Small molecules in human A549 lung cells infected with influenza A virus H1N1 (WSN), negative-ion LC-MS

A549 human lung adenocarcinoma cells were infected with influenza A virus H1N1 strain WSN, a laboratory-adapted strain that replicates efficiently in cultured cells. Cell extracts were profiled by untargeted reverse-phase LC-MS in negative ion mode, which favours acidic metabolites such as organic acids, nucleotides and phospholipids. The study does not state the time after infection at which the cells were harvested.

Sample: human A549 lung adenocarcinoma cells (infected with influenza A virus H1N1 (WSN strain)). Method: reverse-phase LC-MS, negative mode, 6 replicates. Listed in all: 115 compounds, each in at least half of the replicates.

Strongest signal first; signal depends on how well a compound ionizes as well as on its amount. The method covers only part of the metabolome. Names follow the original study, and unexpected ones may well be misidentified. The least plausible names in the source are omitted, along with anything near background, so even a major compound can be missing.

- Glutathione disulfide
- UDP-N-acetylglucosamine
- Palmitic acid
- Cysteine-glutathione disulfide
- Glutamic acid
- Leucine
- Glutamine
- Citric acid
- UDP-glucose
- Pantothenic acid
- Phenylalanine
- N-Acetylaspartic acid
- UDP-glucuronic acid
- Taurine
- Histidine
- Tyrosine
- Malic acid
- Valine
- myo-Inositol
- Tryptophan
- Oleic acid
- Lactic acid
- gamma-Glu-Glu
- Glycerophosphoethanolamine
- Myristic acid
- Mannose 6-phosphate
- Methionine
- Aspartic acid
- N-Acetylglucosamine 6-phosphate
- Proline
- UMP
- Adenine
- Lauric acid
- Isocitric acid
- Threonine
- Linoleic acid
- Inosine
- Glutathione
- UDP-xylose
- Cholesterol sulfate
- N-Acetylglutamic acid
- Glycine
- CMP-N-acetylneuraminic acid
- Uridine
- ADP
- ATP
- 3-Hydroxy-3-methylglutaric acid
- Serine
- Succinic acid
- Cystathionine
- Asparagine
- FA 20:3
- ADP-ribose
- Glycerophosphoric acid
- 2-Phosphoglyceric acid
- UTP
- NAD+
- N-Acetylmannosamine
- PE 18:0_18:2
- Pyridoxal
- 6-Phosphogluconic acid
- UDP
- Leu-Leu
- Cystine
- S-Adenosylhomocysteine
- PE 16:0_18:2
- Docosahexaenoic acid
- NADH
- Val-Ala
- LPS 18:1
- Ribulose 5-phosphate
- Val-Ile
- CDP
- GDP-fucose
- Xanthine
- Pro-Asp
- Val-Asp
- PG 16:0_18:2
- Leu-Thr
- Uracil
- Glycerophosphocholine
- 3-Methyl-2-oxobutanoic acid
- Sedoheptulose 7-phosphate
- GDP-mannose
- Pyridoxal 5'-phosphate
- Val-Phe
- 2-Oxoadipic acid
- GMP
- Val-Lys
- LPE 18:2
- NADP+
- GDP
- Ophthalmic acid
- PE O-16:0/18:1
- Leu-His
- Phe-Ser
- GTP
- PE P-16:0/22:6
- PE 16:0_20:4
- Val-Asn
- PI 38:5
- PE 16:1_16:1
- PI 38:4
- Leu-Arg
- LPA 18:1
- PC 38:4
- PS 34:2
- PE P-18:1/22:6
- PS 18:1_18:1
- PI 34:2
- Phe-Lys
- PA 16:0_18:2
- PE P-16:0/16:1
- PI 36:3
- PI 38:6

Glutathione disulfide and UDP-N-acetylglucosamine lead the list, followed by palmitic acid, cysteine-glutathione disulfide and free amino acids. Reduced glutathione ranks far lower than its disulfide, which may partly reflect oxidation during sample handling.